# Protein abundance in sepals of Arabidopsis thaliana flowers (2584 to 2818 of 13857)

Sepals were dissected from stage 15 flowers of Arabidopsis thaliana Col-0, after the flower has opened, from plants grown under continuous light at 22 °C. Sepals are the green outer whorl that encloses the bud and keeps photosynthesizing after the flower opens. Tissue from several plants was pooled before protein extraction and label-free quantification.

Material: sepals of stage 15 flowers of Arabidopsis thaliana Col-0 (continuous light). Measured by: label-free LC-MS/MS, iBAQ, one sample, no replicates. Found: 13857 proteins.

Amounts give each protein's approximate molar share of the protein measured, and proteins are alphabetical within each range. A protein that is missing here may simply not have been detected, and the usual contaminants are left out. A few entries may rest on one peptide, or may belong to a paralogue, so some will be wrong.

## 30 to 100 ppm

| symbol | protein |
| --- | --- |
| AAPT2 | Choline/ethanolaminephosphotransferase 2 |
| ABA2 | Xanthoxin dehydrogenase |
| ABCC9 | ABC transporter C family member 9 |
| ABCF4 | ABC transporter F family member 4 |
| ACA10 | Calcium-transporting ATPase 10, plasma membrane-type |
| AGM1 | Arabinogalactan O-methyltransferase 1 |
| AHA2 | ATPase 2, plasma membrane-type |
| AL4 | PHD finger protein ALFIN-LIKE 4 |
| ALDH2B7 | Aldehyde dehydrogenase family 2 member B7, mitochondrial |
| AMY1 | Alpha-amylase 1 |
| AOX1A | Ubiquinol oxidase 1a, mitochondrial |
| AP1M2 | AP-1 complex subunit mu-2 |
| AP4M | AP-4 complex subunit mu |
| APK1 | Adenylyl-sulfate kinase 1, chloroplastic |
| APL3 | Glucose-1-phosphate adenylyltransferase large subunit 3, chloroplastic |
| ASB2 | Anthranilate synthase beta subunit 2, chloroplastic |
| At1g07080 | At1g07080/F10K1_15 |
| At1g10510 | Emb2004 |
| At1g11770 | Berberine bridge enzyme-like 2 |
| AT1G14130 |  |
| At1g14210 | Uncharacterized protein |
| At1g18060 | Uncharacterized protein |
| AT1G20220 |  |
| At1g20880 | RNA-binding (RRM/RBD/RNP motifs) family protein |
| At1g21900 | Transmembrane emp24 domain-containing protein p24delta5 |
| At1g30350 | Probable pectate lyase 4 |
| At1g49140 | NADH dehydrogenase [ubiquinone] 1 beta subcomplex subunit 10-A |
| At1g52670 | (thale cress) hypothetical protein |
| At1g56580 | (thale cress) hypothetical protein |
| At1g63290 | Ribulose-phosphate 3-epimerase |
| At1g64330 | At1g64330 |
| At1g65230 | Transmembrane protein, putative (DUF2358) |
| At1g74260 | Probable phosphoribosylformylglycinamidine synthase, chloroplastic/mitochondrial |
| At1g78820 | EP1-like glycoprotein 1 |
| At1g78915 | At1g78915 |
| At2g02400 | NAD(P)-binding Rossmann-fold superfamily protein |
| At2g03980 | GDSL esterase/lipase At2g03980 |
| At2g16630 | Uncharacterized protein At2g16630 |
| At2g19000 | At2g19000 |
| At2g20490 | H/ACA ribonucleoprotein complex subunit 3-like protein |
| At2g23820 | 5'-deoxynucleotidase |
| At2g26730 | Probable inactive receptor kinase At2g26730 |
| At2g27140 | At2g27140 |
| At2g31725 | (thale cress) hypothetical protein |
| At2g33410 | RRM domain-containing protein |
| At2g34160 | Uncharacterized protein At2g34160 |
| At2g35830 | AT2G35830 protein |
| At2g37500 | Arginine biosynthesis bifunctional protein ArgJ, chloroplastic |
| At2g47380 | Probable cytochrome c oxidase subunit 5C-1 |
| At2g47970 | NPL4-like protein 2 |
| At3g03070 | NADH dehydrogenase [ubiquinone] iron-sulfur protein 6, mitochondrial |
| At3g04780 | PITH domain-containing protein At3g04780 |
| AT3G05000 |  |
| At3g05500 | REF/SRPP-like protein At3g05500 |
| At3g07090 | AT3G07090 protein |
| At3g07460 | Transmembrane protein |
| At3g07830 | PGA3 |
| At3g09580 | (thale cress) hypothetical protein |
| At3g20670 | Probable histone H2A.2 |
| At3g25290 | Cytochrome b561 and DOMON domain-containing protein At3g25290 |
| At3g26380 | Alpha-galactosidase |
| At3g44380 | Water stress and hypersensitive response domain-containing protein |
| At3g51050 | FG-GAP repeat-containing protein |
| At3g52920 | Uncharacterized protein At3g52920 |
| At3g53180 | Nodulin / glutamate-ammonia ligase-like protein |
| At3g54440 | beta-galactosidase |
| At3g55140 | Pectate lyase |
| At3g56290 | GATA-type transcription activator N-terminal domain-containing protein |
| At3g62530 | Uncharacterized protein At3g62530 |
| At4g02250 | Plant invertase/pectin methylesterase inhibitor superfamily protein |
| At4g07390 | Mannose-P-dolichol utilization defect 1 protein homolog 2 |
| At4g09620 | Uncharacterized protein At4g09620 |
| At4g12590 | ER membrane protein complex subunit 3 |
| At4g14930 | (thale cress) hypothetical protein |
| At4g26210 | Copia-like retroelement pol polyprotein |
| At4g27740 | Protein yippee-like At4g27740 |
| At4g28025 | Uncharacterized protein At4g28025 |
| At4g29490 | Xaa-Pro dipeptidase |
| At4g29590 | S-adenosyl-L-methionine-dependent methyltransferases superfamily protein |
| At4g33640 | Costars family protein At4g33640 |
| At5g01750 | Protein LURP-one-related 15 |
| At5g03460 | (thale cress) hypothetical protein |
| At5g04885 | Uncharacterized protein At5g04885 |
| At5g07520 | Pollen coat oleosin-glycine rich protein |
| At5g13720 | Uncharacterized protein At5g13720 |
| At5g17190 | Endoplasmic reticulum transmembrane protein |
| At5g18800 | NADH dehydrogenase [ubiquinone] 1 alpha subcomplex subunit 8-B |
| AT5G19290 |  |
| At5g24710 | Uncharacterized protein At5g24710 |
| At5g26717 | Membrane lipoprotein |
| At5g27430 | Signal peptidase complex subunit 3B |
| At5g28040 | Probable transcription factor At5g28040 |
| At5g42570 | Endoplasmic reticulum transmembrane protein |
| AT5G43960 |  |
| At5g44730 | (thale cress) hypothetical protein |
| At5g49540 | ER membrane protein complex subunit 6 |
| At5g52420 | DUF7733 domain-containing protein |
| At5g57330 | glucose-6-phosphate 1-epimerase |
| AT5G57860 |  |
| At5g58770 | Dehydrodolichyl diphosphate synthase 2 |
| At5g59250 | D-xylose-proton symporter-like 3, chloroplastic |
| At5g62930 | GDSL esterase/lipase At5g62930 |
| At5g64400 | (thale cress) hypothetical protein |
| At5g64430 | At5g64430 |
| At5g66720 | Probable protein phosphatase 2C 80 |
| At5g67630 | RuvB-like helicase |
| ATG3 | Autophagy-related protein 3 |
| ATTI1 | Defensin-like protein 195 |
| AXR1 | NEDD8-activating enzyme E1 regulatory subunit AXR1 |
| B''GAMMA | Probable serine/threonine protein phosphatase 2A regulatory subunit B''gamma |
| BGAL1 | Beta-galactosidase 1 |
| BIG5 | Brefeldin A-inhibited guanine nucleotide-exchange protein 5 |
| BRR2A | DExH-box ATP-dependent RNA helicase DExH12 |
| CARK1 | Receptor-like cytoplasmic kinase 1 |
| CB5-A | Cytochrome b5 isoform A |
| CCS | Copper chaperone for superoxide dismutase, chloroplastic/cytosolic |
| CHC1 | Clathrin heavy chain 1 |
| CHI1 | Chalcone--flavanone isomerase 1 |
| CLPX3 | CLP protease regulatory subunit CLPX3, mitochondrial |
| CRRSP55 | Cysteine-rich repeat secretory protein 55 |
| CSN1 | COP9 signalosome complex subunit 1 |
| CSN7 | COP9 signalosome complex subunit 7 |
| CUL1 | Cullin-1 |
| CYB | Transmembrane emp24 domain-containing protein p24delta4 |
| CYP71B6 | Cytochrome P450 71B6 |
| CYSD1 | Bifunctional L-3-cyanoalanine synthase/cysteine synthase D1 |
| CYSD2 | Bifunctional L-3-cyanoalanine synthase/cysteine synthase D2 |
| DABB1 | Stress-response A/B barrel domain-containing protein DABB1 |
| DCI1 | Delta(3,5)-Delta(2,4)-dienoyl-CoA isomerase, peroxisomal |
| DDB1A | DNA damage-binding protein 1a |
| DGK3 | Diacylglycerol kinase 3 |
| DHNAT1 | 1,4-dihydroxy-2-naphthoyl-CoA thioesterase 1 |
| DRG3 | Developmentally-regulated G-protein 3 |
| DRT102 | DNA damage-repair/toleration protein DRT102 |
| EDD1 | Glycine--tRNA ligase, chloroplastic/mitochondrial 2 |
| EIF(ISO)4E | Eukaryotic translation initiation factor isoform 4E |
| FAD6 | Omega-6 fatty acid desaturase, chloroplastic |
| FAP3 | Fatty-acid-binding protein 3, chloroplastic |
| FAX1 | Protein FATTY ACID EXPORT 1, chloroplastic |
| FHY | Bifunctional riboflavin kinase/FMN phosphatase |
| FIS1A | Mitochondrial fission 1 protein A |
| FKBP16-1 | Peptidyl-prolyl cis-trans isomerase FKBP16-1, chloroplastic |
| FZL | Probable transmembrane GTPase FZO-like, chloroplastic |
| G6PD5 | Glucose-6-phosphate 1-dehydrogenase 5, cytoplasmic |
| GGH3 | Probable gamma-glutamyl hydrolase 3 |
| GGT3 | Glutathione hydrolase 3 |
| GH3.17 | Indole-3-acetic acid-amido synthetase GH3.17 |
| GLL23 | Inactive GDSL esterase/lipase-like protein 23 |
| GRH1 | GRR1-like protein 1 |
| GSTU18 | Glutathione S-transferase U18 |
| HIPP39 | Heavy metal-associated isoprenylated plant protein 39 |
| HISN2 | Histidine biosynthesis bifunctional protein hisIE, chloroplastic |
| HISN6A |  |
| HON4 |  |
| ICS2 | Isochorismate synthase 2, chloroplastic |
| LIL3.2 | Light-harvesting complex-like protein 3 isotype 2, chloroplastic |
| LOX6 | Lipoxygenase 6, chloroplastic |
| LPA1 | Protein LOW PSII ACCUMULATION 1, chloroplastic |
| LPCAT1 | Lysophospholipid acyltransferase 1 |
| LSMT-L | [Fructose-bisphosphate aldolase]-lysine N-methyltransferase, chloroplastic |
| MAN6 | Mannan endo-1,4-beta-mannosidase 6 |
| MBD11 | Methyl-CpG-binding domain-containing protein 11 |
| MCCB | Methylcrotonoyl-CoA carboxylase beta chain, mitochondrial |
| MRF1 | MA3 DOMAIN-CONTAINING TRANSLATION REGULATORY FACTOR 1 |
| MRS2-11 | Magnesium transporter MRS2-11, chloroplastic |
| MRSA2 | Peptide methionine sulfoxide reductase A2 |
| MSRB1 | Peptide methionine sulfoxide reductase B1, chloroplastic |
| MUB3 | Membrane-anchored ubiquitin-fold protein 3 |
| NAA10 | N-terminal acetyltransferase A complex catalytic subunit NAA10 |
| NAP1;3 | Nucleosome assembly protein 1;3 |
| ND1 | NADH-ubiquinone oxidoreductase chain 1 |
| ndhF | NAD(P)H-quinone oxidoreductase subunit 5, chloroplastic |
| ndhN | NAD(P)H-quinone oxidoreductase subunit N, chloroplastic |
| NFYC9 | Nuclear transcription factor Y subunit C-9 |
| NOP5-2 | Probable nucleolar protein 5-2 |
| NPF2.10 | Protein NRT1/ PTR FAMILY 2.10 |
| OVA2 | Isoleucine--tRNA ligase, chloroplastic/mitochondrial |
| OVA9 | Glutamine--tRNA ligase, cytoplasmic |
| PAE8 | Pectin acetylesterase 8 |
| PAPP5 | Serine/threonine-protein phosphatase 5 |
| PAS2 | Very-long-chain (3R)-3-hydroxyacyl-CoA dehydratase PASTICCINO 2 |
| PCK1 | Phosphoenolpyruvate carboxykinase (ATP) 1 |
| PDIL1-3 | Protein disulfide isomerase-like 1-3 |
| PERK1 | Proline-rich receptor-like protein kinase PERK1 |
| PEX22 | Peroxisome biogenesis protein 22 |
| PGA3 | Exopolygalacturonase clone GBGE184 |
| PGLP2 | Phosphoglycolate phosphatase 2 |
| PHOT2 | Phototropin-2 |
| PLDALPHA2 | Phospholipase D alpha 2 |
| PME48 | Probable pectinesterase 48 |
| PME67 | Probable pectinesterase 67 |
| PMK | Phosphomevalonate kinase, peroxisomal |
| PNSL3 | Photosynthetic NDH subunit of lumenal location 3, chloroplastic |
| PRP19A | Pre-mRNA-processing factor 19 homolog 1 |
| PRP39-1 | Pre-mRNA-processing factor 39-1 |
| PSD3 | Phosphatidylserine decarboxylase proenzyme 3 |
| PXG4 | Probable peroxygenase 4 |
| RAD52-1 | DNA repair RAD52-like protein 1, mitochondrial |
| RE | Protein RETICULATA, chloroplastic |
| RGGC | RGG repeats nuclear RNA binding protein C |
| RH6 | DEAD-box ATP-dependent RNA helicase 6 |
| RKL1 | Probable inactive receptor kinase At1g48480 |
| RLP51 | Receptor-like protein 51 |
| RNJ | Ribonuclease J |
| RPP8 | Disease resistance protein RPP8 |
| RPS15AD | Small ribosomal subunit protein uS8x |
| RPS15D | Small ribosomal subunit protein uS19x |
| RPS6A | Small ribosomal subunit protein eS6z |
| S-ACP-DES1 | Stearoyl-[acyl-carrier-protein] 9-desaturase 1, chloroplastic |
| SAC6 | Phosphoinositide phosphatase SAC6 |
| SAC7 | Phosphoinositide phosphatase SAC7 |
| SAR1B | Small COPII coat GTPase SAR1B |
| SHM2 | Serine hydroxymethyltransferase 2, mitochondrial |
| SPDSYN2 | Spermidine synthase 2 |
| SPP | Stromal processing peptidase, chloroplastic |
| SR34A | Serine/arginine-rich splicing factor SR34A |
| SRK2G | Serine/threonine-protein kinase SRK2G |
| SYCO | Cysteine--tRNA ligase, chloroplastic/mitochondrial |
| TH1 | Thiamine biosynthetic bifunctional enzyme TH1, chloroplastic |
| TIC21 | Protein TIC 21, chloroplastic |
| TIC32 | Short-chain dehydrogenase TIC 32, chloroplastic |
| TIM13 | Mitochondrial import inner membrane translocase subunit TIM13 |
| TIM44-2 | Mitochondrial import inner membrane translocase subunit TIM44-2 |
| TL20.3 | Thylakoid lumenal protein TL20.3, chloroplastic |
| TOL1 | TOM1-like protein 1 |
| TOPP2 | Serine/threonine-protein phosphatase PP1 isozyme 2 |
| TPC1 | Two pore calcium channel protein 1 |
| UCH2 | Ubiquitin carboxyl-terminal hydrolase 2 |
| UGT76E11 | UDP-glycosyltransferase 76E11 |
| UGT76E12 | Flavonol 3-O-glucosyltransferase UGT76E12 |
| UGT89A2 | UDP-glycosyltransferase 89A2 |
| VHA-d1 | V-type proton ATPase subunit d1 |
| VHA-E3 | V-type proton ATPase subunit E3 |
| WHY1 | Single-stranded DNA-binding protein WHY1, chloroplastic |
| WHY3 | Single-stranded DNA-binding protein WHY3, chloroplastic |